# Small molecules detected in fruits of Piper sarmentosum by negative-mode LC-MS

Piper sarmentosum is a medicinal and edible pepper relative, and its fruits and flowers are considered the main organs for making the amide alkaloid piperlongumine. Fruits from plants grown for four years in Guangdong were freeze-dried, ground and extracted in cold 70% methanol. Extracts were analysed by reverse-phase liquid chromatography with negative-ion tandem mass spectrometry. Amide alkaloids ionize mainly in positive mode, so they are poorly represented here.

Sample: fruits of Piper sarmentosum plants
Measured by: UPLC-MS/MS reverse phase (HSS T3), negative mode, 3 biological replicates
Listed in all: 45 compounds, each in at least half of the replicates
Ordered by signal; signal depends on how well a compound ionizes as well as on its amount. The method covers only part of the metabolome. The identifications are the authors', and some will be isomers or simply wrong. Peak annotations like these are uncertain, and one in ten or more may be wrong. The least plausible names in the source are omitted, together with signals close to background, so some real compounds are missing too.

Tryptophan
Citric acid
LPE 18:2
Xylose
FA 18:2
Palmitic acid
13-HODE
LPE 18:3
Gluconic acid
Pyruvic acid
Succinic acid
Phenylalanine
UDP-glucose
Malic acid
LPE 18:0
3,4-Dihydroxybenzaldehyde
LPC 18:3
FA 16:1
Rhamnose
Thr-Trp
MGDG 18:3_18:3
Trp-Thr
Uridine
Deoxycytidine
Thr-Met
3-O-p-Coumaroylquinic acid
Glutamic acid
Raffinose
3-Dehydroquinic acid
Trp-Ala
Inosine
Sedoheptulose
UDP-galactose
13-OxoODE
LPC 16:0
16-Hydroxyhexadecanoic acid
Feruloyl hexose
AMP
9,12,13-TriHOME
Asp-Tyr
Tyr-Asp
Tyr-Gly
Trp-Tyr
Abscisic acid
N-trans-Feruloyloctopamine

Tryptophan and citric acid lead the list, followed by LPE 18:2 and other lysophospholipids. The hydroxycinnamic acid amide N-trans-feruloyloctopamine and abscisic acid are detected at low levels.